Metabolites in rectal feces of pre-weaning Hu sheep lambs, negative-ion LC-MS

Rectal swabs of feces were taken from Hu sheep lambs three days before they were weaned from the ewe, at 30, 40 or 50 days of age. Until weaning, lambs live mainly on ewe milk, and their gut microbiota is still developing. Extracts were profiled by untargeted reverse-phase LC-MS in negative ion mode, with compounds named by matching mass and fragmentation spectra to libraries.

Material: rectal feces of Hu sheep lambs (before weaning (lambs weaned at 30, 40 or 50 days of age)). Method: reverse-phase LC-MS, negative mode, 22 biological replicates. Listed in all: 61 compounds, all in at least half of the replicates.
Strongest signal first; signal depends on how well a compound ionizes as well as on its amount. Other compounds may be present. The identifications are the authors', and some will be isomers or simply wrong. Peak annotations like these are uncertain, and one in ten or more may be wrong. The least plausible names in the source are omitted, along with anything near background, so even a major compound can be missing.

Rank	Molecule	Seen in
1	3-(3-Hydroxyphenyl)propanoic acid	17/22
2	FA 18:1;O	22/22
3	Chenodeoxycholic acid	17/22
4	Pro-Phe	17/22
5	N-Acetylvaline	17/22
6	Alanine	17/22
7	N-Acetylmethionine	17/22
8	N-Acetylmuramic acid	17/22
9	Xanthine	17/22
10	Pseudouridine	17/22
11	Guanosine	17/22
12	Proline	17/22
13	Tryptophan	17/22
14	Acetylglycine	17/22
15	Biotin	17/22
16	Leucine	17/22
17	LPC 14:0	17/22
18	LPE 18:1	19/22
19	Phenylalanine	17/22
20	2-Aminoadipic acid	17/22
21	Thymidine	17/22
22	Hypoxanthine	17/22
23	Indolelactic acid	17/22
24	N-Acetyltyrosine	17/22
25	Phenylacetylglycine	17/22
26	Glucose	17/22
27	3,7-Dihydroxy-12-oxocholanoic acid	17/22
28	Leu-Val	17/22
29	Phosphate	17/22
30	Hippuric acid	17/22
31	Xanthurenic acid	17/22
32	Hyodeoxycholic acid	17/22
33	N-Acetylglucosamine	17/22
34	Deoxyuridine	17/22
35	Syringic acid	17/22
36	Threonine	17/22
37	Ile-Ala	17/22
38	N-Acetylneuraminic acid	17/22
39	Glycodeoxycholic acid	17/22
40	N-Acetylalanine	17/22
41	LPC 15:0	17/22
42	Glucuronic acid	17/22
43	Xanthosine	17/22
44	Protocatechuic acid	17/22
45	Arabinose	17/22
46	Serine	17/22
47	Ornithine	17/22
48	Leu-Ile	17/22
49	Ferulic acid	17/22
50	Tyrosine	17/22
51	Catechol	17/22
52	Glutamine	17/22
53	Maltose	16/22
54	Methionine sulfoxide	17/22
55	Indole-3-acetic acid	17/22
56	Guanine	15/22
57	Deoxyguanosine	17/22
58	Leu-Asn	17/22
59	N-Acetylaspartic acid	13/22
60	Riboflavin	15/22
61	LPE 17:0	14/22

The list is led by 3-(3-hydroxyphenyl)propanoic acid, a microbial breakdown product of dietary phenolics, along with a hydroxylated C18:1 fatty acid and chenodeoxycholic acid. Much of the rest is N-acetylated amino acids, free amino acids, short peptides and nucleobases or nucleosides, typical products of microbial digestion in the gut. Feces is a mixture of host, microbial and dietary material, so the source of any single compound is uncertain.